**Metabolites detected in serum of children with autism spectrum disorder by negative-mode LC-MS**

Blood serum was collected from children with autism spectrum disorder before and after six months of treatment with Dachaihu decoction, a classical multi-herb Chinese formula that includes Scutellaria (baical skullcap) root and rhubarb. The samples were profiled by untargeted reverse-phase LC-MS in negative ion mode, and this page lists the metabolites identified across all samples together.

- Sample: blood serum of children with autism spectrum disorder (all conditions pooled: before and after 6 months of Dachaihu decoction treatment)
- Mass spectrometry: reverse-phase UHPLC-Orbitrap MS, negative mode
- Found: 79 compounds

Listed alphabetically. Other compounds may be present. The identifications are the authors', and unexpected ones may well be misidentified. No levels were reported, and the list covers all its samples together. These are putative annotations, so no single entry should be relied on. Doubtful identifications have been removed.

- 2-Hydroxy-3-methylbutyric acid
- 2-Hydroxy-3-methylpentanoic acid
- 2-Hydroxybutyric acid
- 3,4-Dihydroxyphenylacetic acid
- 3-(3-Hydroxyphenyl)propionic acid sulfate
- 3-Hydroxy-3-methylglutaric acid
- 3-Hydroxybutyric acid
- 3-Methyl-2-oxovaleric acid
- 3-Methylhistidine
- 4-Hydroxyphenyllactic acid
- 4-Pyridoxic acid
- Acetylglycine
- Aconitic acid
- Androsterone sulfate
- Arachidonic acid
- Arginine
- Aspartic acid
- Baicalin
- Biliverdin
- Catechol
- Cholic acid
- Citric acid
- Citrulline
- CMPF
- Dehydroepiandrosterone sulfate
- Deoxycholic acid
- Docosahexaenoic acid
- gamma-Glu-Leu
- Glucose
- Glutamine
- Glyceric acid
- Glycochenodeoxycholic acid
- Glycocholic acid
- Hexadecanedioic acid
- Indole-3-acetic acid
- Indolelactic acid
- Indoxyl sulfate
- Isocitric acid
- Lactic acid
- LPA 16:0
- LPA 18:1
- LPC 18:1
- LPE 16:0
- LPE 16:1
- LPE 18:0
- LPE 18:1
- LPE 18:2
- LPE 20:4
- LPE 22:6
- Malic acid
- Myristoleic acid
- N-Acetylaspartic acid
- N-Acetylglutamine
- N-Acetylleucine
- N-Acetylphenylalanine
- Octadecanedioic acid
- p-Cresol glucuronide
- p-Cresol sulfate
- PC 34:3
- PE 18:0_20:4
- PE 18:0_22:6
- PE 36:2
- PE 38:5
- PE P-18:0/20:4
- Phenol sulfate
- Phenylacetylglutamine
- Phenylpyruvic acid
- Phosphate
- Sebacic acid
- Serine
- SM 34:2;O2
- Taurine
- Tetradecanedioic acid
- Threonic acid
- Threonine
- Undecanedioic acid
- Uric acid
- Ursodeoxycholic acid
- Xanthine

Several detected compounds are products of gut bacteria or of host–microbe co-metabolism, including p-cresol sulfate, indoxyl sulfate, phenylacetylglutamine and secondary bile acids such as deoxycholic acid. Baicalin is a flavone glycoside from Scutellaria root, so it most likely comes from the decoction taken by the treated children and not from endogenous metabolism.